**Indoxyl glucuronide**

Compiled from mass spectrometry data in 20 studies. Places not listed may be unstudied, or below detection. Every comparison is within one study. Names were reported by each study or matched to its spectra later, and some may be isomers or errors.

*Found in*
• blood serum (Mus musculus)  7 studies
• urine (Homo sapiens)  6 studies
• blood plasma (Homo sapiens)  2 studies
• blood plasma (Mus musculus)  2 studies
• fetal serum (Mus musculus)  1 study
• liver (Mus musculus)  1 study
• blood serum (Rattus norvegicus)  1 study
• blood serum (Sus scrofa)  1 study

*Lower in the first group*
• TDP-43 ALS model vs wild type, in blood plasma of 12-week-old C57BL/6J mice: 2.8-fold (n=8)
• broad-spectrum antibiotics vs untreated, both uninfected, in blood serum of female C57BL/6 mice: quantified only in uninfected control (n=6)